Small molecules in stool of healthy adults, positive-ion LC-MS

Healthy adult volunteers, recruited as controls for a tuberculosis and diabetes study in Hangzhou, China, provided stool that was extracted with cold aqueous methanol. The extracts were analysed by untargeted reversed-phase LC-MS/MS in positive ion mode, and compounds were annotated against databases and an in-house spectral library.

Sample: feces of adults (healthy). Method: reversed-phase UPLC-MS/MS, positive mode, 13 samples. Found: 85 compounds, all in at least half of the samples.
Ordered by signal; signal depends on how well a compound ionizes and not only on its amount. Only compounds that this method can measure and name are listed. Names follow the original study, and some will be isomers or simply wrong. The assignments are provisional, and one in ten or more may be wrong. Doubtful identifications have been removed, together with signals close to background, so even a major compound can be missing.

Isoleucine; Glutamic acid; Phenylalanine; Betaine; Xanthine; Hypoxanthine; Tyrosine; Proline; Methionine; Thymine; Citrulline; Cholest-4-en-3-one; Lysine; Carnitine; Choline; Threonine; Uracil; Trigonelline; Creatinine; Tryptophan; Pyroglutamic acid; Stachydrine; Cholesterol; Glutamine; Urocanic acid; Thiamine; Indole; LPC 16:0; N2-Acetyllysine.
Serine; Spermidine; 5-Hydroxyindoleacetic acid; Sphinganine; LPC 18:2; N-Acetylneuraminic acid; Nicotinamide; Kynurenic acid; Cytosine; 1-Methylxanthine; Pyridoxamine; Imidazoleacetic acid; 5-Acetamidovaleric acid; LPC 18:0; Linoleic acid; N-Acetylglutamic acid; Ornithine; Indole-3-carboxaldehyde; LPE 18:1; Glycerophosphocholine; Inosine; Caffeine; N6-Acetyllysine; Histidine; N-Acetylputrescine; Glycine; LPE 18:0; Adenosine; Riboflavin.
His-Leu; 4-Hydroxycinnamic acid; Deoxyadenosine; Indole-3-acetic acid; Phenylacetylglutamine; CAR 2:0; LPE 18:2; Pheophorbide A; 3-Methylxanthine; Hippuric acid; Biotin; Tyramine; 1,7-Dimethyluric acid; Ferulic acid; Uric acid; Xanthosine; Putrescine; CAR 5:0; Caffeic acid; Phytosphingosine; Tryptamine; Adenine; Guanosine; CAR 3:0; Taurine; CAR 14:0; CAR 8:0.

Free amino acids such as isoleucine, glutamic acid, phenylalanine, tyrosine and proline dominate the top, consistent with protein breakdown by colonic bacteria. Cholesterol and its bacterial oxidation product cholest-4-en-3-one are detected, as are plant-derived compounds such as betaine, trigonelline, stachydrine and the chlorophyll breakdown product pheophorbide A.